Title: 4-Methylhexanoylglutamine

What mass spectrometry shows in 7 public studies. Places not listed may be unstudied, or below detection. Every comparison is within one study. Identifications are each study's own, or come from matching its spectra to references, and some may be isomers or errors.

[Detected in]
* blood plasma (Homo sapiens); 4 studies
* urine (Homo sapiens); 2 studies
* blood serum (Homo sapiens); 1 study